Hepatic vein serum metabolites during a euglycemic insulin clamp versus the fasting state in non-alcoholic fatty liver disease

Adults with biopsy-confirmed non-alcoholic fatty liver disease had a catheter placed in a hepatic vein to sample blood leaving the liver. They were studied after an overnight fast during saline infusion, and then during a euglycemic hyperinsulinemic clamp, in which insulin is infused and glucose is infused alongside it to keep blood sugar at fasting levels. Serum polar metabolites were derivatized and profiled by two-dimensional gas chromatography with time-of-flight mass spectrometry.

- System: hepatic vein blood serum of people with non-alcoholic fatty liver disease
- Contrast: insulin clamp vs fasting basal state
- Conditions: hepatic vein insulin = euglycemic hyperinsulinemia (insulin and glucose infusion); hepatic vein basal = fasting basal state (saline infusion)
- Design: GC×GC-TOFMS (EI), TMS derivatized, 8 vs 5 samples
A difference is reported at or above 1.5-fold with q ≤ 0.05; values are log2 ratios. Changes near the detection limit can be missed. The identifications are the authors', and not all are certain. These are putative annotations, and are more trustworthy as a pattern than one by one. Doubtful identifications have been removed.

Of 55 compounds tested, none was higher and 1 lower in “hepatic vein insulin” than in “hepatic vein basal”.

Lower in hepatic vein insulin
- Ketoleucine (tentative): -0.6, 8/8 agree, q=0.05

Insulin lowers ketoleucine, the keto acid derived from leucine, in blood leaving the liver. Its identification is tentative.